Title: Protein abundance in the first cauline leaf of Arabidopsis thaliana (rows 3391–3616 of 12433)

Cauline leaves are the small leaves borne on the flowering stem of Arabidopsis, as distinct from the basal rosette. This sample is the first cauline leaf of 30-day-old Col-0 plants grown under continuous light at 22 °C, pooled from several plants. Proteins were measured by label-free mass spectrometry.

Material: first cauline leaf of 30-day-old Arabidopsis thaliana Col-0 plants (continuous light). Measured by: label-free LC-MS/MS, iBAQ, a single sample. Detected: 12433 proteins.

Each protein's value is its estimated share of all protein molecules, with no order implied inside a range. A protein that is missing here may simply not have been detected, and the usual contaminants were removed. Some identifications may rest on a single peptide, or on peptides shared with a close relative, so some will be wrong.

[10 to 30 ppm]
4-coumarate--CoA ligase-like 9 (4CLL9) [Q84P23]; AP-1 complex subunit sigma-1 (AAP19-1) [Q8LEZ8]; Calcium-transporting ATPase 1 (ACA1) [Q37145]; Arogenate dehydratase/prephenate dehydratase 6, chloroplastic (ADT6) [Q9SGD6]; THO complex subunit 4C (ALY3) [Q94EH8]; AMP deaminase (AMPD) [O80452]; Acireductone dioxygenase 4 (ARD4) [Q8H185]; Actin-related protein 7 (ARP7) [Q8L4Y5]; Nitroreductase family protein (At1g02020) [AT1G02020]; Glucan endo-1,3-beta-glucosidase 1 (At1g11820) [O65399]; Inter-alpha-trypsin inhibitor heavy chain-like protein (At1g19110) [AT1G19110].
AT1G20220; SIT4 phosphatase-associated family protein (At1g30470) [AT1G30470]; Nascent polypeptide-associated complex subunit alpha-like protein 5 (At1g33040) [Q8LGC6]; Uncharacterized protein At1g43690 (At1g43690) [AT1G43690]; CREG-like beta-barrel domain-containing protein (At1g51560) [AT1G51560]; Uncharacterized protein (At1g63610) [AT1G63610]; AT1G64430 protein (At1g64430) [AT1G64430]; At1g65020 (At1g65020) [AT1G65020]; AT1G65540; (thale cress) hypothetical protein (At1g69340) [AT1G69340]; Uncharacterized protein (At1g70650) [AT1G70650].
(thale cress) hypothetical protein (At1g72230) [AT1G72230]; Protein ROOT HAIR DEFECTIVE 3 homolog 1 (At1g72960) [Q9SSN0]; Putative clathrin assembly protein At2g01600 (At2g01600) [Q8LBH2]; AT2G04280; Protein phosphatase 2C and cyclic nucleotide-binding/kinase domain-containing protein (At2g20050/At2g20040) [Q9SL76]; Probable receptor-like protein kinase At2g21480 (At2g21480) [Q9SJT0]; Transducin family protein / WD-40 repeat family protein (At2g25420) [AT2G25420]; Putative clathrin assembly protein At2g25430 (At2g25430) [Q8LF20]; PITH domain protein (DUF1000) (At2g25950) [AT2G25950]; Tropinone reductase homolog At2g29320 (At2g29320) [Q9ZW15]; Hydroxyacylglutathione hydrolase 2, mitochondrial (At2g31350) [Q9SID3].
Translation initiation factor eIF2B subunit epsilon (At2g34970) [AT2G34970]; Protease inhibitor (At2g38870) [AT2G38870]; At2g41950/T6D20.26 (At2g41950) [AT2G41950]; At3g01660 (At3g01660) [AT3G01660]; (thale cress) hypothetical protein (At3g03270) [AT3G03270]; AT3g03330/T21P5_25 (At3g03330) [AT3G03330]; GDSL esterase/lipase At3g05180 (At3g05180) [Q9MAA1]; AT3g08780/F17O14_25 (At3g08780) [AT3G08780]; D-alanine-D-alanine ligase family (At3g08840) [AT3G08840]; At3g13800 (At3g13800) [AT3G13800]; Protein LURP-one-related 12 (At3g15810) [Q9LVZ8].
Uncharacterized protein At3g18940 (At3g18940) [AT3G18940]; LYR motif-containing protein At3g19508 (At3g19508) [Q1G3M2]; Clavaminate synthase-like protein At3g21360 (At3g21360) [Q9LIG0]; Pentatricopeptide repeat-containing protein At3g22470, mitochondrial (At3g22470) [Q6NQ83]; AT3G24200; Protein MIZU-KUSSEI 1 (At3g25640) [AT3G25640]; SLH domain protein (At3g25680) [AT3G25680]; Expp1 protein (At3g44150) [AT3G44150]; SIT4 phosphatase-associated family protein (At3g45190) [AT3G45190]; GDSL esterase/lipase At3g48460 (At3g48460) [Q9STM6]; HXXXD-type acyl-transferase family protein (At3g50270) [AT3G50270].
AT3G50590; FG-GAP repeat-containing protein (At3g51050) [AT3G51050]; Uncharacterized protein At3g52920 (At3g52920) [AT3G52920]; Dentin sialophosphoprotein-like protein (At3g54760) [AT3G54760]; Uncharacterized protein (At3g57990) [AT3G57990]; Probable pre-mRNA-splicing factor ATP-dependent RNA helicase DEAH2 (At3g62310) [Q9LZQ9]; small monomeric GTPase (At3g62560) [AT3G62560]; Probable methyltransferase PMT15 (At4g00750) [Q9ZPH9]; Glutaredoxin-like protein (At4g08280) [AT4G08280]; AT4g12340/T4C9_180 (At4g12340) [AT4G12340]; CASP-like protein 1E1 (At4g15630) [Q8L8Z1].
Cyclic phosphodiesterase (At4g18930) [O04147]; (thale cress) hypothetical protein (At4g21620) [AT4G21620]; At4g29690 (At4g29690) [AT4G29690]; ER membrane protein complex subunit 7 homolog (At4g32130) [Q8VY97]; At4g33480 (At4g33480) [AT4G33480]; Pentatricopeptide repeat-containing protein At4g35850, mitochondrial (At4g35850) [Q8VYR5]; Transmembrane/coiled-coil protein (DUF726) (At4g36210) [AT4G36210]; Tetratricopeptide SHNi-TPR domain-containing protein (At4g37210) [AT4G37210]; SAP domain-containing protein (At4g39680) [AT4G39680]; Iron-sulfur assembly protein IscA-like 2, mitochondrial (At5g03905) [Q8LCY2]; AT5G05480.
At5g24260 (At5g24260) [AT5G24260]; Probable transcription factor At5g28040 (At5g28040) [F4K5T4]; AT5g42220/K5J14_2 (At5g42220) [AT5G42220]; BRISC and BRCA1-A complex member 2 (At5g42470) [AT5G42470]; HotDog ACOT-type domain-containing protein (At5g48370) [AT5G48370]; Probably inactive leucine-rich repeat receptor-like protein kinase At5g48380 (At5g48380) [Q9ASS4]; Fanconi anemia group I-like protein (At5g49110) [AT5G49110]; Uncharacterized protein PAM68-like (At5g52780) [Q9LTD9]; Isopentenyl-diphosphate delta-isomerase (At5g55610) [AT5G55610]; Glucan endo-1,3-beta-glucosidase 13 (At5g56590) [Q9FJU9]; Protein transport protein Sec61 subunit beta (At5g60460) [AT5G60460].
GDSL esterase/lipase At5g62930 (At5g62930) [Q9FM04]; Transmembrane protein (At5g65250) [AT5G65250]; Maf-like protein (At5g66550) [AT5G66550]; Succinate dehydrogenase assembly factor 4, mitochondrial (At5g67490) [AT5G67490]; Protein TAB2 homolog, chloroplastic (ATAB2) [Q9SFB3]; ATE1 [AT1G13690]; BRASSINOSTEROID INSENSITIVE 1-associated receptor kinase 1 (BAK1) [Q94F62]; Transcription factor bHLH71 (BHLH71) [Q56XR0]; Protein BOLA2 (BOLA2) [Q9FIC3]; Probable beta-D-xylosidase 5 (BXL5) [Q9LJN4]; Protein C2-DOMAIN ABA-RELATED 8 (CAR8) [O49303].
Protein COFACTOR ASSEMBLY OF COMPLEX C SUBUNIT B CCB2, chloroplastic (CCB2) [Q9FJ81]; Cyclin-dependent kinase C-2 (CDKC-2) [Q8W4P1]; Chalcone--flavanone isomerase 1 (CHI1) [P41088]; Protein CIA1 (CIA1) [O80990]; Casein kinase II subunit alpha-2 (CKA2) [Q08466]; Probable calcium-binding protein CML14 (CML14) [Q8VZ50]; Calcium-dependent protein kinase 32 (CPK32) [Q6NLQ6]; Cysteine-rich receptor-like protein kinase 10 (CRK10) [Q8GYA4]; Probable carboxylesterase 8 (CXE8) [O64640]; Cyclase-like protein 2 (CYCLASE2) [Q94JT5]; Sterol 14-demethylase (CYP51G1) [Q9SAA9].
Cytochrome P450 71B12 (CYP71B12) [Q9ZU07]; Cytochrome P450 71B5 (CYP71B5) [O65784]; Protease Do-like 7 (DEGP7) [Q8RY22]; DJ-1 protein homolog E (DJ1E) [Q9ZV19]; Protein DMP2 (DMP2) [Q9LVF1]; Dynamin-related protein 3B (DRP3B) [Q8LFT2]; Eukaryotic translation initiation factor 4E-1 (EIF4E1) [O23252]; Electron transfer flavoprotein-ubiquinone oxidoreductase, mitochondrial (ETFQO) [O22854]; Exocyst complex component EXO70A1 (EXO70A1) [Q9LZD3]; Expansin-A15 (EXPA15) [O80622]; Fibrillin-5, chloroplastic (FBN5) [Q5M755].
Bifunctional riboflavin kinase/FMN phosphatase (FHY) [Q84MD8]; Superoxide dismutase [Fe] 3, chloroplastic (FSD3) [Q9FMX0]; ATP-dependent zinc metalloprotease FTSH 12, chloroplastic (FTSH12) [Q9SAJ3]; Thioredoxin M3, chloroplastic (GAT1) [Q9SEU7]; Nuclear pore complex protein GP210 (GB210) [F4KHD8]; G-box-binding factor 1 (GBF1) [P42774]; Golgin candidate 6 (GC6) [B0F9L4]; Small ribosomal subunit protein mS75 (GCD1) [Q9LVA9]; GLABROUS1 enhancer-binding protein-like (GEBPL) [Q9SB42]; Probable gamma-glutamyl hydrolase 3 (GGH3) [Q9ZV85]; Gamma-glutamyl peptidase 3 (GGP3) [Q9M0A5].
Acyltransferase GLAUCE (GLC) [O80816]; Glucuronokinase 1 (GLCAK1) [Q93ZC9]; Glutamyl-tRNA reductase-binding protein, chloroplastic (GLUTRBP) [Q9LU39]; GCN5-related N-acetyltransferase 5, chloroplastic (GNAT5) [Q9LR91]; Glycerol-3-phosphate 2-O-acyltransferase 4 (GPAT4) [Q9LMM0]; Gamma-soluble NSF attachment protein (GSNAP) [Q9SPE5]; Heavy metal-associated isoprenylated plant protein 7 (HIPP07) [Q9C5D3]; Heavy metal-associated isoprenylated plant protein 27 (HIPP27) [Q67ZW1]; Probable cadmium/zinc-transporting ATPase HMA1, chloroplastic (HMA1) [Q9M3H5]; Heat shock 70 kDa protein 16 (HSP70-16) [Q9SAB1]; Heat shock protein 90-3 (HSP90-3) [P51818].
Shikimate O-hydroxycinnamoyltransferase (HST) [Q9FI78]; Phytochromobilin:ferredoxin oxidoreductase, chloroplastic (HY2) [Q9SR43]; IAA-alanine resistance protein 1 (IAR1) [Q9M647]; 2-dehydro-3-deoxyphosphooctonate aldolase 2 (KDSA2) [Q6NQL4]; Protein KINASE OF THE OUTER CHLOROPLAST MEMBRANE 1 (KOC1) [Q8RWX4]; Endoglucanase 25 (KOR) [Q38890]; GPI-anchored protein LLG1 (LLG1) [Q9FKT1]; Lipid phosphate phosphatase gamma (LPPG) [Q6NLA5]; Non-specific lipid-transfer protein 6 (LTP6) [Q9LDB4]; Non-specific lipid transfer protein GPI-anchored 11 (LTPG11) [Q9ZQI8]; Folate synthesis bifunctional protein, mitochondrial (MitHPPK/DHPS) [Q9SZV3].
MLP-like protein 28 (MLP28) [Q9SSK9]; UDP-N-acetylmuramoyl-L-alanyl-D-glutamate--2,6-diaminopimelate ligase MurE homolog, chloroplastic (MURE) [F4I3P9]; NAD kinase 2, chloroplastic (NADK2) [Q9C5W3]; Sodium/proton antiporter 1 (NHD1) [Q9LT68]; Nicotinamidase 1 (NIC1) [Q8S8F9]; DNA-directed RNA polymerases II and IV subunit 5A (NRPB5A) [O81098]; DNA-directed RNA polymerases II, IV and V subunit 9B (NRPB9B) [Q8L5V0]; Nudix hydrolase 19, chloroplastic (NUDT19) [Q94A82]; Nudix hydrolase 20, chloroplastic (NUDT20) [Q8VXZ0]; Nudix hydrolase 6 (NUDT6) [Q9SJC4]; Nuclear pore complex protein NUP98A (NUP98A) [Q8RY25].
Probable prolyl 4-hydroxylase 10 (P4H10) [F4JZ24]; Purple acid phosphatase 18 (PAP18) [Q9LJU7]; Serine/threonine-protein phosphatase 5 (PAPP5) [Q84XU2]; Phenylcoumaran benzylic ether reductase 1 (PCBER1) [Q9T030]; Protein disulfide-isomerase 5-4 (PDIL5-4) [Q9T042]; Peroxidase 71 (PER71) [Q43387]; Phytyl ester synthase 1, chloroplastic (PES1) [Q9ZVN2]; Peroxisomal membrane protein 11B (PEX11B) [Q9STY0]; Phosphatidylinositol 4-phosphate 5-kinase 5 (PIP5K5) [Q9SLG9]; Phenolic glucoside malonyltransferase 1 (PMAT1) [Q940Z5]; Probable histone-arginine methyltransferase 1.3 (PRMT13) [Q84W92].
Photosystem I assembly factor PSA3, chloroplastic (PSA3) [Q9M3C6]; Protein PSK SIMULATOR 3 (PSI3) [P0DO24]; Protein PLASTID TRANSCRIPTIONALLY ACTIVE 14 (PTAC14) [Q84JF5]; Probable ubiquitin conjugation factor E4 (PUB1) [Q9LF41]; Vesicle-associated protein 2-1 (PVA21) [Q9LVU1]; Ras-related protein RABG3b (RABG3B) [O04157]; Ras-related protein RABG3c (RABG3C) [Q9LW76]; Small ribosomal subunit protein mS86 (RBG6) [Q9FZ84]; DNA repair protein recA homolog 1, chloroplastic (RECA) [Q39199]; DEAD-box ATP-dependent RNA helicase 37 (RH37) [Q84W89]; Monofunctional riboflavin biosynthesis protein RIBA 2, chloroplastic (RIBA2) [Q6NLQ7].
Probable inactive receptor kinase RLK902 (RLK902) [Q9LVI6]; Heterogeneous nuclear ribonucleoprotein 1 (RNP1) [Q8W034]; DNA-directed RNA polymerase subunit beta (rpoB) [P50546]; DNA-directed RNA polymerase subunit beta' (rpoC1) [P56763]; Large ribosomal subunit protein uL10x (RPP0C) [P57691]; Disease resistance RPP13-like protein 4 (RPP13L4) [Q38834]; Reticulon-like protein B5 (RTNLB5) [O82352]; Importin beta-like SAD2 (SAD2) [F4IRR2]; SAE1B-2 [AT5G50680]; Subtilisin-like protease SBT3.5 (SBT3.5) [Q9MAP7]; Subtilisin-like protease SBT4.14 (SBT4.14) [Q9LLL8].
Secretory carrier-associated membrane protein 3 (SCAMP3) [Q9M5P2]; Serine/arginine-rich SC35-like splicing factor SCL30 (SCL30) [Q8L3X8]; Succinate dehydrogenase [ubiquinone] iron-sulfur subunit 2, mitochondrial (SDH2-2) [Q8LB02]; Protein transport protein SEC24 C (SEC24C) [Q9M081]; Exocyst complex component SEC6 (SEC6) [Q94AI6]; Chromatin remodeling protein SHL (SHL) [Q9FEN9]; Probable inactive shikimate kinase like 2, chloroplastic (SKL2) [O82290]; Structural maintenance of chromosomes protein 3 (SMC3) [Q56YN8]; Sorting nexin 2A (SNX2A) [Q8L5Z7]; Sphingosine kinase 2 (SPHK2) [F2Y4A3]; Protein STRICTOSIDINE SYNTHASE-LIKE 3 (SSL3) [Q8VWF6].
Dolichyl-diphosphooligosaccharide--protein glycosyltransferase subunit STT3B (STT3B) [Q9FX21]; Eukaryotic translation initiation factor 3 subunit D (TIF3D1) [P56820]; Transmembrane 9 superfamily member 2 (TMN2) [Q940S0]; TOM1-like protein 3 (TOL3) [Q9LPL6]; Tetraspanin-18 (TOM2AH2) [Q93XY5]; Serine/threonine-protein phosphatase PP1 isozyme 1 (TOPP1) [P30366]; Serine/threonine-protein phosphatase PP1 isozyme 8 (TOPP8) [O82734]; TPR3 [AT1G04190]; Alpha,alpha-trehalose-phosphate synthase [UDP-forming] 5 (TPS5) [O23617]; Arogenate dehydrogenase 2, chloroplastic (TYRAAT2) [Q9LMR3]; Ubiquitin carboxyl-terminal hydrolase 2 (UBP2) [Q8W4N3].
Uridine nucleosidase 1 (URH1) [Q9SJM7]; Protein VACUOLELESS1 (VCL1) [Q93VQ0]; V-type proton ATPase subunit a1 (VHA-a1) [Q8RWZ7]; Vacuolar-sorting receptor 1 (VSR1) [P93026]; Alpha/beta hydrolase domain-containing protein WAV2 (WAV2) [Q8RXP6]; Protein WEAK CHLOROPLAST MOVEMENT UNDER BLUE LIGHT 1 (WEB1) [O48724].